Shoot metabolites of hydroponic peanut (Arachis hypogaea cv. Luhua 14) seedlings under NaCl stress versus no salt

Peanut seedlings of cultivar Luhua 14 were grown hydroponically in Hoagland's solution. Eighteen-day-old plants either received added NaCl for 4 days or stayed in standard solution, and their shoots were then frozen. Polar metabolites were extracted and profiled by GC-MS after methoximation and silylation. Peanut is considered moderately salt-sensitive, and salt stress imposes both osmotic stress and sodium toxicity on plant tissues.

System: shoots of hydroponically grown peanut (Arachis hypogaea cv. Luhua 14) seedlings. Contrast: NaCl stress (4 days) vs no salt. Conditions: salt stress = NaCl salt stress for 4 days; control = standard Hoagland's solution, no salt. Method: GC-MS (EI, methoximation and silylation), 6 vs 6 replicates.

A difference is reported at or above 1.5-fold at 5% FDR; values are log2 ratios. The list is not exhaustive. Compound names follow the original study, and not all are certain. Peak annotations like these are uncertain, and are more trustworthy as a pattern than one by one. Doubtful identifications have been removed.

Of 45 compounds compared, 2 were higher and 2 lower in “salt stress” than in “control”.

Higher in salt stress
Proline  +4.5
Pyroglutamic acid  +1.5

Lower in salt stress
Malic acid  -2.1
Phosphate  -1.7

Proline, a classic compatible solute that accumulates in many plants under salinity, rises most strongly in salt-stressed shoots, while malic acid and phosphate fall. Pyroglutamic acid in GC-MS profiles can form from glutamine or glutamate during sample preparation, so its increase may partly reflect those precursors.